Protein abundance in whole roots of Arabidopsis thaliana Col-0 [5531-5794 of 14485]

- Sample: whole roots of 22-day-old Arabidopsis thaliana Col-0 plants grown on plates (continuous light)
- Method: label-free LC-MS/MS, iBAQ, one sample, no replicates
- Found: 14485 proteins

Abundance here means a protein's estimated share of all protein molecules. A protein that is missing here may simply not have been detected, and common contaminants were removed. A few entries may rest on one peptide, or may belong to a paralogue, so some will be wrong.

rank	gene	description	share (ppm)
5531	At2g21440	Expressed protein	11
5532	At4g16765	2-oxoglutarate (2OG) and Fe(II)-dependent oxygenase superfamily protein	11
5533	XTH22	Xyloglucan endotransglucosylase/hydrolase protein 22	11
5534	BSK8	Serine/threonine-protein kinase BSK8	11
5535	RPL28	Large ribosomal subunit protein bL28c	11
5536	At1g15810	Small ribosomal subunit protein uS15c	11
5537	At3g19120	AT3g19120/MVI11_3	11
5538	At2g45750	Probable methyltransferase PMT16	11
5539	CBSX2	CBS domain-containing protein CBSX2, chloroplastic	11
5540	AT1G65540		11
5541	KINB1	SNF1-related protein kinase regulatory subunit beta-1	11
5542	QSOX1	Sulfhydryl oxidase 1	11
5543	BCHC2	BEACH domain-containing protein C2	11
5544	KIC	Calcium-binding protein KIC	11
5545	TPS11	Probable alpha,alpha-trehalose-phosphate synthase [UDP-forming] 11	11
5546	At3g03010	peptidyl-tRNA hydrolase	11
5547	TOL5	TOM1-like protein 5	11
5548	OEP24A	Outer envelope pore protein 24A, chloroplastic	11
5549	At3g18230	Uncharacterized protein At3g18230	11
5550	At3g56820	AT3g56820/T8M16_150	11
5551	RH32	DEAD-box ATP-dependent RNA helicase 32	11
5552	MORF9	Multiple organellar RNA editing factor 9, chloroplastic	11
5553	MED8	Mediator of RNA polymerase II transcription subunit 8	11
5554	At1g71350	At1g71350	11
5555	RH39	DEAD-box ATP-dependent RNA helicase 39	11
5556	PNC2	Peroxisomal adenine nucleotide carrier 2	11
5557	At3g47610	(thale cress) hypothetical protein	11
5558	IRX14	Beta-1,4-xylosyltransferase IRX14	11
5559	ASIL1	Trihelix transcription factor ASIL1	11
5560	At5g49215	Pectin lyase-like superfamily protein	11
5561	TRN2	Protein TORNADO 2	11
5562	At5g48370	HotDog ACOT-type domain-containing protein	11
5563	At5g16400	Thioredoxin F2, chloroplastic	11
5564	AT4G02850		11
5565	ALT2	Acyl-acyl carrier protein thioesterase ATL2, chloroplastic	11
5566	At5g14430	Probable methyltransferase PMT9	11
5567	At4g31080	Lunapark zinc ribbon domain-containing protein	11
5568	CYP21-3	Peptidyl-prolyl cis-trans isomerase CYP21-3, mitochondrial	11
5569	At1g79540	Pentatricopeptide repeat-containing protein At1g79540	11
5570	At1g26750	Small ribosomal subunit protein mS23	11
5571	IF3-1	Translation initiation factor IF3-1, mitochondrial	11
5572	At5g51880	Fe2OG dioxygenase domain-containing protein	11
5573	EML1	Protein EMSY-LIKE 1	11
5574	SAMC1	S-adenosylmethionine carrier 1, chloroplastic/mitochondrial	11
5575	MES7	Methylesterase 7	11
5576	At1g18700	DNAJ heat shock N-terminal domain-containing protein	11
5577	At5g41770	Crooked neck protein, putative / cell cycle protein	11
5578	ARID4	AT-rich interactive domain-containing protein 4	11
5579	XI-H	Myosin-14	11
5580	At5g55670	(thale cress) hypothetical protein	11
5581	At1g54540	Late embryogenesis abundant protein LEA-2 subgroup domain-containing protein	11
5582	At3g03340	Uncharacterized protein At3g03340	11
5583	At5g05100	(thale cress) hypothetical protein	11
5584	At3g25940	DNA-directed RNA polymerase subunit	11
5585	At3g59630	2-(3-amino-3-carboxypropyl)histidine synthase subunit 2	11
5586	At1g49740	(thale cress) hypothetical protein	11
5587	At3g04190	Germin-like protein subfamily 1 member 5	11
5588	ECH	Golgi apparatus membrane protein-like protein ECHIDNA	11
5589	YSL6	Probable metal-nicotianamine transporter YSL6	11
5590	At2g30720	Uncharacterized protein At2g30720	11
5591	PRS2	Ribose-phosphate pyrophosphokinase 2, chloroplastic	11
5592	At1g06200	Peptidase S24/S26A/S26B/S26C family protein	11
5593	ADT1	Arogenate dehydratase/prephenate dehydratase 1, chloroplastic	11
5594	At1g11905	Endoplasmic reticulum transmembrane protein	11
5595	PHB4	Prohibitin-4, mitochondrial	11
5596	At3g20670	Probable histone H2A.2	11
5597	GFT1	GDP-fucose transporter 1	11
5598	At1g21480	Exostosin family protein	11
5599	SRK2I	Serine/threonine-protein kinase SRK2I	11
5600	SMC2-1	Structural maintenance of chromosomes protein 2-1	11
5601	At1g29020	Calcium-binding EF-hand family protein	11
5602	sks10		11
5603	DRT111	DNA-damage-repair/toleration protein 111	11
5604	At4g15010	AT4G15010 protein	11
5605	At1g12850	At1g12850/F13K23_8	11
5606	GASA11	Gibberellin-regulated protein 11	11
5607	RUS6	Protein root UVB sensitive 6	11
5608	At3g05520	F-actin-capping protein subunit alpha	11
5609	SYN4	Sister chromatid cohesion 1 protein 4	11
5610	SWI3A	SWI/SNF complex subunit SWI3A	11
5611	RH26	DEAD-box ATP-dependent RNA helicase 26	11
5612	At1g36280	Adenylosuccinate lyase	11
5613	At2g43110	At2g43110	11
5614	At5g12240	Uncharacterized protein	11
5615	At1g22430	Alcohol dehydrogenase-like 1	11
5616	UGT89A2	UDP-glycosyltransferase 89A2	11
5617	PIMT2	Protein-L-isoaspartate O-methyltransferase 2	11
5618	HSP70-8	Heat shock 70 kDa protein 8	11
5619	RABG3D	Ras-related protein RABG3d	11
5620	At5g28830	Calcium-binding EF hand family protein	11
5621	AUXI1	Auxilin-related protein 1	11
5622	At2g23820	5'-deoxynucleotidase	11
5623	BAM9	Inactive beta-amylase 9	11
5624	AT3G24420		11
5625	RAPTOR1	Regulatory-associated protein of TOR 1	11
5626	LSG1-1	GTPase LSG1-1	11
5627	AAE15	Long-chain-fatty-acid--[acyl-carrier-protein] ligase AEE15, chloroplastic	11
5628	SYD	Chromatin structure-remodeling complex protein SYD	11
5629	LPR1	Multicopper oxidase LPR1	11
5630	At3g57790	Pectin lyase-like superfamily protein	11
5631	At1g24240	At1g24240/F3I6_17	11
5632	At4g00780	MATH domain-containing protein	11
5633	YCF54	Protein YCF54, chloroplastic	11
5634	TH1	Thiamine biosynthetic bifunctional enzyme TH1, chloroplastic	11
5635	CALS2	Callose synthase 2	11
5636	THY-2	Bifunctional dihydrofolate reductase-thymidylate synthase 2	11
5637	ARAC1	Rac-like GTP-binding protein ARAC1	11
5638	At3g17420	Probable receptor-like protein kinase At3g17420	11
5639	NUP107	Nuclear pore complex protein NUP107	11
5640	At5g36290	GDT1-like protein 3	11
5641	At4g15640	Adenylyl cyclase	11
5642	TIG	Trigger factor-like protein TIG, Chloroplastic	11
5643	CBSX1	CBS domain-containing protein CBSX1, chloroplastic	11
5644	SPHK1	Sphingosine kinase 1	11
5645	B'ETA	Serine/threonine protein phosphatase 2A 59 kDa regulatory subunit B' eta isoform	11
5646	LRR1	Leucine-rich repeat protein 1	11
5647	At1g48210	Protein kinase superfamily protein	11
5648	At5g60590	Threonylcarbamoyl-AMP synthase	11
5649	SYNO	Asparagine--tRNA ligase, chloroplastic/mitochondrial	11
5650	At4g23860	PHD finger protein-like protein	11
5651	MTACP1	Acyl carrier protein 1, mitochondrial	11
5652	At3g52220	(thale cress) hypothetical protein	11
5653	At3g49330	Pectinesterase inhibitor domain-containing protein	11
5654	At4g25310	2-oxoglutarate (2OG) and Fe(II)-dependent oxygenase superfamily protein	11
5655	rps14	Small ribosomal subunit protein uS14c	11
5656	At2g33255	Haloacid dehalogenase-like hydrolase domain-containing protein At2g33255	11
5657	PDP3	PWWP domain-containing protein 3	11
5658	IP5P15	Type II inositol polyphosphate 5-phosphatase 15	11
5659	4CL4	4-coumarate--CoA ligase 4	11
5660	ARID3	AT-rich interactive domain-containing protein 3	11
5661	ATSEH		11
5662	URM1-1	Ubiquitin-related modifier 1 homolog 1	11
5663	At2g19790	AP-4 complex subunit sigma	11
5664	RH16	DEAD-box ATP-dependent RNA helicase 16	11
5665	BIG1	Brefeldin A-inhibited guanine nucleotide-exchange protein 1	11
5666	MFL1	Protein MITOFERRINLIKE 1, chloroplastic	11
5667	At2g40800	(thale cress) hypothetical protein	11
5668	At1g62600	Flavin-containing monooxygenase FMO GS-OX-like 4	11
5669	CBSDUF1	DUF21 domain-containing protein At4g14240	11
5670	GAUT11	Hexosyltransferase GAUT11	11
5671	At3g09100	mRNA guanylyltransferase	11
5672	UGT72B3	UDP-glycosyltransferase 72B3	11
5673	FTA	Protein farnesyltransferase/geranylgeranyltransferase type-1 subunit alpha	11
5674	At3g61520	Pentatricopeptide repeat-containing protein At3g61520, mitochondrial	11
5675	At1g49390	(thale cress) hypothetical protein	11
5676	PCMP-E80	Pentatricopeptide repeat-containing protein At3g28660	11
5677	ECI1	Enoyl-CoA delta isomerase 1, peroxisomal	11
5678	RER1B	Protein RER1B	11
5679	YBEY	Endoribonuclease YBEY, chloroplastic	11
5680	PTB	Polypyrimidine tract-binding protein homolog 1	11
5681	AIP1-1	Actin-interacting protein 1-1	11
5682	At5g18420	CCR4-NOT transcription complex subunit 11	11
5683	At5g59460	Scarecrow-like transcription factor 11 (SCL11)	11
5684	ATILP1		11
5685	SRK2B	Serine/threonine-protein kinase SRK2B	11
5686	At4g16770	AT4G16770 protein	11
5687	At1g14910	Putative clathrin assembly protein At1g14910	11
5688	LIP1P	Lipoyl synthase, chloroplastic	11
5689	AT3G59870		11
5690	NBR1	Protein NBR1 homolog	11
5691	At3g51580	(thale cress) hypothetical protein	11
5692	At5g52420	DUF7733 domain-containing protein	11
5693	At1g67870	Glycine-rich protein	11
5694	MAP1B	Methionine aminopeptidase 1B, chloroplastic	11
5695	At1g30890	Integral membrane HRF1 family protein	11
5696	ATG8F	Autophagy-related protein 8f	11
5697	ABCA2	ABC transporter A family member 2	11
5698	At1g07020	Uncharacterized protein At1g07020	11
5699	At2g16660	(thale cress) hypothetical protein	11
5700	SWEET13	Bidirectional sugar transporter SWEET13	11
5701	TBL40	Protein trichome birefringence-like 40	11
5702	At1g30240	Uncharacterized protein At1g30240	11
5703	PVA43	Vesicle-associated protein 4-3	11
5704	PIRL3	Plant intracellular Ras-group-related LRR protein 3	11
5705	GLCNAC1PUT2	UDP-N-acetylglucosamine diphosphorylase 2	11
5706	At3g26040	HXXXD-type acyl-transferase family protein	11
5707	At3g29170	(thale cress) hypothetical protein	11
5708	PER62	Peroxidase 62	11
5709	ARF8	Auxin response factor 8	11
5710	At3g11560	Uncharacterized protein At3g11560	11
5711	NUP133	Nuclear pore complex protein NUP133	11
5712	At2g35450	Uncharacterized protein At2g35450	11
5713	CDC48D	Cell division control protein 48 homolog D	11
5714	ATG4B	Cysteine protease ATG4b	11
5715	GRIK1	Serine/threonine-protein kinase GRIK1	11
5716	CPFTSY	Cell division protein FtsY homolog, chloroplastic	11
5717	At4g07820	(thale cress) hypothetical protein	11
5718	MDC12.19	Protein GET4	11
5719	AKR4C9	NADPH-dependent aldo-keto reductase, chloroplastic	11
5720	GCS2	Alpha-glucosidase 2	11
5721	CYCT1-5	Cyclin-T1-5	11
5722	VTI12	Vesicle transport v-SNARE 12	11
5723	VQ22	VQ motif-containing protein 22	11
5724	At5g45020	AT5g45020/K21C13_21	11
5725	XI-E	Myosin-11	11
5726	At2g24330	Uncharacterized protein At2g24330	10
5727	At2g40230	(thale cress) hypothetical protein	10
5728	LST8-1	Target of rapamycin complex subunit LST8-1	10
5729	LSM3A	Sm-like protein LSM3A	10
5730	DMR6	Protein DOWNY MILDEW RESISTANCE 6	10
5731	NPF2.5	Protein NRT1/ PTR FAMILY 2.5	10
5732	GCP3	Gamma-tubulin complex component 3	10
5733	FSD2	Superoxide dismutase [Fe] 2, chloroplastic	10
5734	AAC3	ADP,ATP carrier protein 3, mitochondrial	10
5735	At1g75030	TLP-3	10
5736	AT3G13670		10
5737	At1g16700	NADH dehydrogenase [ubiquinone] iron-sulfur protein 8-B, mitochondrial	10
5738	GRIK2	Serine/threonine-protein kinase GRIK2	10
5739	FEN1	Flap endonuclease 1	10
5740	LIP1	Lipoyl synthase, mitochondrial	10
5741	FDM1	Factor of DNA methylation 1	10
5742	STY13	Serine/threonine-protein kinase STY13	10
5743	At5g11970	ABC family ABC transporter, putative (DUF3511)	10
5744	DRM1	Dormancy-associated protein 1	10
5745	TAP46	PP2A regulatory subunit TAP46	10
5746	At2g19060	GDSL esterase/lipase At2g19060	10
5747	At1g11090	(thale cress) hypothetical protein	10
5748	At5g49530	SIN-like family protein	10
5749	UBC18	Probable ubiquitin-conjugating enzyme E2 18	10
5750	At1g75670	DNA-directed RNA polymerase subunit	10
5751	At3g23900	RNA recognition motif (RRM)-containing protein	10
5752	At2g44260	DUF946 family protein (DUF946)	10
5753	At1g65560	Zinc-binding dehydrogenase family protein	10
5754	CAF1-7	Probable CCR4-associated factor 1 homolog 7	10
5755	At5g42660	TOD1/MUCI70 glycosyltransferase-like domain-containing protein	10
5756	At5g64730	WD repeat domain-containing protein 83	10
5757	At2g36480	Uncharacterized protein At2g36480	10
5758	At5g65960	Uncharacterized protein	10
5759	ABF2	ABSCISIC ACID-INSENSITIVE 5-like protein 5	10
5760	COAD	Phosphopantetheine adenylyltransferase	10
5761	AUX1	Auxin transporter protein 1	10
5762	MitHPPK/DHPS	Folate synthesis bifunctional protein, mitochondrial	10
5763	At3g49725	GTP-binding protein At3g49725, chloroplastic	10
5764	MIP3	Sec1 family domain-containing protein MIP3	10
5765	At5g16210	AT5g16210/T21H19_130	10
5766	At2g05790	glucan endo-1,3-beta-D-glucosidase	10
5767	RNJ	Ribonuclease J	10
5768	SUS3	Sucrose synthase 3	10
5769	AT5G17910		10
5770	At1g48950	Uncharacterized protein	10
5771	FKBP13	Peptidyl-prolyl cis-trans isomerase FKBP13, chloroplastic	10
5772	HMA4	Putative cadmium/zinc-transporting ATPase HMA4	10
5773	AUG4	AUGMIN subunit 4	10
5774	At1g20410	tRNA pseudouridine(55) synthase	10
5775	TNO1	Trans-Golgi network-localized SYP41-interacting protein 1	10
5776	At1g25375	Metallo-hydrolase/oxidoreductase superfamily protein	10
5777	AT2G34510		10
5778	At2g48020	Sugar transporter ERD6-like 7	10
5779	UGT83A1	UDP-glycosyltransferase 83A1	10
5780	THO5B	THO complex subunit 5B	10
5781	AT5G01430		10
5782	SWI3B	SWI/SNF complex subunit SWI3B	10
5783	AMT1-2	Ammonium transporter 1 member 2	10
5784	AT5G23950		10
5785	MOS1	Protein MODIFIER OF SNC1 1	10
5786	At5g66090	Cell wall integrity/stress response component	10
5787	SWEETIE	Protein SWEETIE	10
5788	TIK	TIR domain-containing protein	10
5789	At5g11730	At5g11730	10
5790	MKP1	Protein-tyrosine-phosphatase MKP1	10
5791	CRK29	Cysteine-rich receptor-like protein kinase 29	10
5792	At5g08420	KRR1 small subunit processome component	10
5793	At3g06610	DNA-binding enhancer protein-like protein	10
5794	At5g53800	Uncharacterized protein	10